**Culture-medium metabolites of wild-type mouse macrophages after LPS priming and ATP, versus unstimulated**

Wild-type mouse bone marrow-derived macrophages were primed with lipopolysaccharide (LPS) for 4 hours and then exposed to extracellular ATP for 30 minutes. They were compared with unstimulated cells. This two-step stimulation activates the NLRP3 inflammasome, leading to caspase-1 activity, IL-1β release and pyroptotic death, and LPS alone also reprograms macrophage metabolism. The conditioned medium was profiled by untargeted negative-mode LC-MS.

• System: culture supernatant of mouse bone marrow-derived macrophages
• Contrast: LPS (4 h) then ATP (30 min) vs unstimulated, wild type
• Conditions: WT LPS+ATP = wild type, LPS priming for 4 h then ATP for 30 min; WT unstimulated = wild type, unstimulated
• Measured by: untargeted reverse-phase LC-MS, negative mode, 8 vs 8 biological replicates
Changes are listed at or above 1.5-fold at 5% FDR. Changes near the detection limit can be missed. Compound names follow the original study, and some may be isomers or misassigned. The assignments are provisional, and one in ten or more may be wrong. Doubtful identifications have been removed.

Of 42 compounds compared, 7 were higher and 9 lower in “WT LPS+ATP” than in “WT unstimulated”.

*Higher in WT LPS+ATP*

| Name | Fold change | Replicates agreeing |
| --- | --- | --- |
| FA 20:4 | 11x | 8/8 |
| Docosahexaenoic acid | 4.5x | 8/8 |
| Itaconic acid | 3.8x | 8/8 |
| Adenine | 3.1x | 7/8 |
| ADP | 2.9x | 8/8 |
| IMP | 1.8x | 8/8 |
| AMP | 1.8x | 8/8 |

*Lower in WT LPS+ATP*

| Name | Fold change | Replicates agreeing |
| --- | --- | --- |
| Hypoxanthine | 2.1x | 8/8 |
| Pantothenic acid | 2.1x | 8/8 |
| Arginine | 1.8x | 8/8 |
| Inosine | 1.7x | 7/8 |
| Ketoleucine | 1.7x | 8/8 |
| PI 16:0_18:1 | 1.6x | 8/8 |
| Tyrosine | 1.6x | 8/8 |
| N-Acetylneuraminic acid | 1.5x | 8/8 |
| Leucine | 1.5x | 8/8 |

Free arachidonic acid and docosahexaenoic acid rise most strongly, consistent with release of polyunsaturated fatty acids from membrane lipids during activation. Itaconic acid, a hallmark LPS-induced macrophage metabolite, also increases. The rises in ADP, AMP, IMP and adenine may largely reflect breakdown of the ATP added as a stimulus, not release by the cells.